Lipid composition of mammary adipose tissue in wild-type Wuzhishan pigs

This sample is fat from the mammary region of adult female wild-type Wuzhishan minipigs, fasted for 24 hours. The animals were controls for pigs lacking both APOE and LDLR, which normally help to clear lipoproteins from the blood. Lipids were profiled by C30 reversed-phase LC-MS in positive ion mode.

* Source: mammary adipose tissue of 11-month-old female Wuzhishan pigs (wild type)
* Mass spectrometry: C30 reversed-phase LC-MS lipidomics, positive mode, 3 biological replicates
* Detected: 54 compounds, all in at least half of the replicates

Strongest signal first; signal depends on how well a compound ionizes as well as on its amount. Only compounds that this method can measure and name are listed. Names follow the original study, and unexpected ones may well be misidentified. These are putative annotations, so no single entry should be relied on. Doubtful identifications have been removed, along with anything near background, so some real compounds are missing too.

* TG 16:1_18:1_18:1
* TG 16:0_18:1_18:1
* TG 18:2_18:2_18:2
* TG 18:1_18:2_18:2
* TG 18:0_18:2_18:2
* TG 16:1_16:1_18:1
* TG 16:1_16:1_18:0
* TG 18:2_18:2_18:3
* PC 18:0_18:2
* TG 16:0_16:1_16:1
* TG 16:0_16:0_18:1
* TG 17:0_18:1_18:1
* TG 18:2_18:2_20:1
* TG 17:1_18:1_18:1
* TG 17:1_18:1_18:2
* DG 18:1_18:2
* SM 18:1;O2/16:0
* DG 16:0_18:0
* DG 18:2_18:2
* PE P-18:0_20:4
* DG 16:0_16:0
* SM 18:1;O2/18:0
* SM 18:1;O2/20:0
* DG 18:0_18:0
* PI 18:0_20:4
* Cer 18:1;O2/16:0
* GlcCer 18:1;O2/22:0
* Sphinganine
* PS 18:0_20:4
* PE P-18:0/22:4
* SM 33:1;O2
* Cer 18:1;O2/22:0
* TG 16:0_16:0_17:0
* PC 14:0_18:2
* Cer 18:1;O2/18:0
* LPG 16:0
* LPC 18:1
* Cer 18:1;O2/23:0
* PE 16:0_22:6
* LPE 20:4
* Palmitoylethanolamide
* LPC 20:4
* CAR 14:0
* CAR 16:1
* LPC 16:1
* LPC 18:3
* LPE 22:4
* LPG 18:0
* CAR 14:1
* CAR 2:0
* LPC P-18:1
* LPC 20:5
* 2-Methylbutyrylcarnitine
* LPS 18:1	detected in 2 of 3

Triacylglycerols dominate, with TG 16:1_18:1_18:1 and TG 16:0_18:1_18:1 highest, followed by PC 18:0_18:2 and diacylglycerols. The mammary fat pad can contain glandular and ductal tissue in addition to adipocytes, which may contribute some of the membrane lipids.